**1,5-Anhydroglucitol**

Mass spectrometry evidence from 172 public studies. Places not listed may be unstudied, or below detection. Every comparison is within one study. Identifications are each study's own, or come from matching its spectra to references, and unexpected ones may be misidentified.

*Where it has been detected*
• blood plasma (Homo sapiens)  29 studies
• blood serum (Mus musculus)  19 studies
• blood serum (Homo sapiens)  18 studies
• liver (Mus musculus)  10 studies
• blood (Homo sapiens)  7 studies
• urine (Homo sapiens)  6 studies
• feces (Homo sapiens)  6 studies
• feces (Mus musculus)  6 studies
• cecal contents (Mus musculus)  5 studies
• blood serum (Rattus norvegicus)  5 studies
• blood plasma (Mus musculus)  4 studies
• gastrocnemius muscle (Mus musculus)  4 studies
• saliva (Homo sapiens)  3 studies
• red blood cells (Homo sapiens)  3 studies
• heart (Mus musculus)  3 studies
• brain (Mus musculus)  3 studies
• blood serum (Sus scrofa)  3 studies
• cecal contents (Gallus gallus)  2 studies
• breast milk (Homo sapiens)  2 studies
• quadriceps muscle (Mus musculus)  2 studies
• blood plasma (Rattus norvegicus)  2 studies
• kidney (Rattus norvegicus)  2 studies
• leaf (Amaranthus caudatus)  1 study
• leaf (Amaranthus cruentus)  1 study
• leaf (Amaranthus hypochondriacus)  1 study
• seed (Arabidopsis thaliana)  1 study
• taproot (Beta vulgaris)  1 study
• feces (Bos taurus)  1 study
• mammary gland (Bos taurus)  1 study
• milk (Bos taurus)  1 study
• blood serum (Bos taurus)  1 study
• blood serum (Canis lupus familiaris)  1 study
• blood plasma (Equus caballus)  1 study
• blood serum (Felis catus)  1 study
• liver (Gallus gallus)  1 study
• carotid atherosclerotic plaque (Homo sapiens)  1 study
• vagina (Homo sapiens)  1 study
• colostrum (Homo sapiens)  1 study
• left atrial appendage (Homo sapiens)  1 study
• cerebrospinal fluid (Homo sapiens)  1 study
• seminal plasma (Homo sapiens)  1 study
• bronchial epithelial lining fluid (Homo sapiens)  1 study
• nasal lavage fluid (Homo sapiens)  1 study
• sputum (Homo sapiens)  1 study
• skin (Homo sapiens)  1 study
• patient-derived xenograft tumor (Homo sapiens with Mus musculus)  1 study
• breast tumor (Homo sapiens)  1 study
• meconium (Homo sapiens)  1 study
• semen (Homo sapiens)  1 study
• glioblastoma xenograft (Homo sapiens with Mus musculus)  1 study
• nasal mucus (Homo sapiens)  1 study
• follicular fluid (Homo sapiens)  1 study
• pancreas (Homo sapiens)  1 study
• brown adipocytes (Mus musculus)  1 study
• skin (Mus musculus)  1 study
• blood (Mus musculus)  1 study
• heart left ventricle (Mus musculus)  1 study
• hepatocellular carcinoma (Mus musculus)  1 study
• colon (Mus musculus)  1 study
• intestinal contents (Mus musculus)  1 study
• intestine (Mus musculus)  1 study
• lung (Mus musculus)  1 study
• epididymal white adipose tissue (Mus musculus)  1 study
• skeletal muscle (Mus musculus)  1 study
• visceral white adipose tissue (Mus musculus)  1 study
• prostate (Mus musculus)  1 study
• placenta (Mus musculus)  1 study
• fetal serum (Mus musculus)  1 study
• cerebral cortex (Mus musculus)  1 study
• striatum (Mus musculus)  1 study
• grain (Oryza sativa)  1 study
• herbal preparation (Polygala tenuifolia with Panax ginseng with Wolfiporia cocos with Acorus tatarinowii)  1 study
• root (Populus tremula × Populus tremuloides)  1 study
• liver (Rattus norvegicus)  1 study
• colon (Rattus norvegicus)  1 study
• cecal content (Rattus norvegicus)  1 study
• feces (Rattus norvegicus)  1 study
• urine (Rattus norvegicus)  1 study
• cultured cells (Staphylococcus aureus)  1 study
• blood plasma (Sus scrofa)  1 study
• heart (Sus scrofa)  1 study
• leaf (Withania somnifera)  1 study
• grassland soil (microbial community)  1 study

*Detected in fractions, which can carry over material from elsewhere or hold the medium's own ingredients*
• red blood cells, erythrocytes (Homo sapiens)  1 study

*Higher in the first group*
• antibiotic treatment vs untreated — feces of female C57BL/6J mice — 3-fold (n=8)
• ERRα knockout vs wild type — hearts of 15-week-old male FVB mice — 2-fold (n=8)
• ErbB2 knock-in plus ERRα knockout vs wild type — hearts of 15-week-old male FVB mice — 1.8-fold (n=8)
• myocardial ischemia-reperfusion (infarct border zone) vs sham — left ventricular myocardium of male C57BL/6J mice — 1.7-fold (n=8)
• muscle-specific Sdhaf4 knockout vs floxed littermate control — left ventricle of 8-week-old C57BL/6J mice — 2.7-fold (n=7)
• cold (16 °C) vs warm (26 °C) acclimation — liver of adult wild-caught Takydromus septentrionalis lizards — 2.9-fold (n=6)

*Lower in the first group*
• elderly vs young adults — whole blood of human donors — 1.8-fold (n=15)
• transplant recipients without GVHD (day 90) vs healthy sibling donors — human EDTA blood plasma from adults in HLA-identical sibling stem cell transplant pairs — 1.5-fold (n=30)
• transplant recipients at acute GVHD onset vs healthy sibling donors — human EDTA blood plasma from adults in HLA-identical sibling stem cell transplant pairs — 1.8-fold (n=26)
• elderly vs young adults — blood plasma from human donors — 1.7-fold (n=15)
• high-fat diet vs standard diet, wild type — blood serum of adult male C57BL/6J mice — 2-fold (n=4)
• high-fat diet vs standard diet, NQO1 transgenic — blood serum of adult male C57BL/6J mice — 1.8-fold (n=5)
• high-fat diet vs control diet, both wild type — blood serum of 24-week-old FVB mice — 2.3-fold (n=6)
• high-fat diet vs control diet, both Hi-MYC — blood serum of 24-week-old FVB mice — 2.1-fold (n=6)
• high-fat diet vs standard diet, wild type — liver of adult male C57BL/6J mice — 1.7-fold (n=5)
• high-fat diet vs standard diet, NQO1 transgenic — liver of adult male C57BL/6J mice — 1.8-fold (n=5)
• high-fat high-sucrose diet vs low-fat low-sucrose diet — liver of C57BL/6 mice — 1.8-fold (n=8)
• high-fat diet vs control diet, both wild type — dorsolateral prostate lobes of 24-week-old FVB mice — 2.3-fold (n=6)
• high-fat diet vs standard diet, wild type — skeletal muscle of adult male C57BL/6J mice — 1.8-fold (n=5)
• high-fat diet vs standard diet, NQO1 transgenic — skeletal muscle of adult male C57BL/6J mice — 1.8-fold (n=5)
• high-fat diet vs standard diet, wild type — visceral white adipose tissue of adult male C57BL/6J mice — 2.2-fold (n=5)
• high-fat diet vs standard diet, NQO1 transgenic — visceral white adipose tissue of adult male C57BL/6J mice — 1.9-fold (n=5)